## Small molecules in newborn goat ovaries (positive-ion LC-MS)

Whole ovaries were collected from female Jining Gray goats one to a few days after birth. Their methanol extracts were analysed by reverse-phase liquid chromatography and high-resolution mass spectrometry in positive ion mode. This mode favours basic and nitrogen-containing compounds such as amino acids, acylcarnitines, nucleosides and choline metabolites.

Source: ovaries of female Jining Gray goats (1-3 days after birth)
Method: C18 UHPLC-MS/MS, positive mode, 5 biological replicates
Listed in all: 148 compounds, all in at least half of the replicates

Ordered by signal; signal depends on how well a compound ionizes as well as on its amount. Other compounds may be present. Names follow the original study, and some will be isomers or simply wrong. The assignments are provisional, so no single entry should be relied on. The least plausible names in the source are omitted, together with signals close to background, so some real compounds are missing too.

Creatine
Choline
MG 18:1
Hypoxanthine
Phenylalanine
Nicotinamide
Glutamic acid
CAR 2:0
Inosine
Proline
Tryptophan
Carnitine
CAR 18:1
SM 34:1;O2
Valine
Betaine
Methionine
Tyrosine
Uracil
CAR 16:0
Pyroglutamic acid
Guanosine
Glutamine
Phosphocholine
MG 16:0
Sphinganine
LPE 18:1
CAR 16:1
Arginine
Lysine
2-Aminoadipic acid
LPE 20:4
Cytosine
Threonine
CAR 10:0
CAR 20:4
gamma-Glu-Leu
Citrulline
Hypotaurine
MG 18:0
Cysteine-glutathione disulfide
Cytidine
Oleoyl ethanolamide
CAR 18:0
Ascorbic acid
Creatinine
Spermidine
Aspartic acid
5'-Methylthioadenosine
gamma-Glu-Glu
LPE 18:0
Ala-Ala
CAR 6:0
Pantothenic acid
Histidine
gamma-Glu-Gln
CAR 3:0
N-Acetylgalactosamine
Glutathione disulfide
Methionine sulfoxide
Succinyladenosine
Glutathione
Leu-Pro
Gly-Leu
N-Acetylneuraminic acid
trans-4-Hydroxyproline
Asparagine
Phosphoethanolamine
Phosphoserine
LPE 18:2
5-Hydroxyindoleacetic acid
Serine
3-Hydroxy-3-methylglutaric acid
N-Acetylleucine
N-Acetylglucosamine 1-phosphate
Pro-Hyp
Sphingosine
Nicotinic acid
CAR 14:1
Riboflavin
Hippuric acid
Phenylacetylglycine
NMN
gamma-Glu-Cys
Palmitoylethanolamide
Ala-Pro
CAR 10:1
Asp-Phe
Thr-Leu
Ornithine
Thymine
Acetylglycine
Ala-Ile
Gly-Pro
AMP
Progesterone
CMP
NAD+
Biliverdin
PC O-18:1/2:0
N6,N6,N6-Trimethyllysine
Phosphocreatine
Spermine
Cys-Gly
Cystathionine
Glutaric acid
1-Methylhistidine
Cysteine
5-Methyluridine
gamma-Glu-Met
Gly-Tyr
Carnosine
Guanidoacetic acid
5-Hydroxylysine
Ergothioneine
S-Adenosylhomocysteine
CDP-choline
1-Methylguanine
Ala-Lys
N-Acetylornithine
Asp-Glu
7-Methylguanosine
2-Oxoglutaric acid
6-Phosphogluconic acid
Val-Phe
5-Methylcytosine
S-Adenosylmethionine
Cystine
N2,N2-Dimethylguanosine
Neopterin
S-Lactoylglutathione
GMP
N-Acetylaspartic acid
Ala-Leu
Pyridoxal
Androstenedione
2-Methylguanosine
1-Methyladenosine
N4-Acetylcytidine
N-Acetylaspartylglutamic acid
FMN
Thiamine
Anserine
N-Acetylmethionine
cAMP
PC O-18:0/2:0
CAR 18:2
N-Acetyltryptophan

Creatine, choline, hypoxanthine, nicotinamide and common amino acids are among the strongest signals. A broad series of acylcarnitines is also present. The steroids progesterone and androstenedione are detected, as expected for ovarian tissue. Intensities depend on ionization efficiency, so they are not direct measures of amount across compounds.